**Valerylglycine**

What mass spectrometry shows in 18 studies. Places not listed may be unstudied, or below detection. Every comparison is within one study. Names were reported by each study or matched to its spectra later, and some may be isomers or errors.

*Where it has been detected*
* blood serum (Mus musculus) [6 studies]
* liver (Mus musculus) [5 studies]
* blood plasma (Mus musculus) [2 studies]
* milk (Bos taurus) [1 study]
* blood plasma (Homo sapiens) [1 study]
* feces (Homo sapiens) [1 study]
* fetal serum (Mus musculus) [1 study]
* cecal contents (Mus musculus) [1 study]
* feces (Mus musculus) [1 study]
* blood serum (Rattus norvegicus) [1 study]
* cecal content (Rattus norvegicus) [1 study]

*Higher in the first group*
* calorie restriction (fasted overnight) vs ad libitum feeding (not fasted) [blood serum of 87-week-old female C57BL/6J mice]: 2.6× (n=8)
* calorie restriction in two meals (fasted overnight) vs ad libitum feeding (not fasted) [blood serum of 87-week-old female C57BL/6J mice]: 2.4× (n=8)
* 8 h time-restricted feeding (fasted overnight) vs ad libitum feeding (not fasted) [blood serum of 87-week-old female C57BL/6J mice]: 1.8× (n=7)
* high-fat diet vs standard diet, NQO1 transgenic [liver of adult male C57BL/6J mice]: 1.8× (n=5)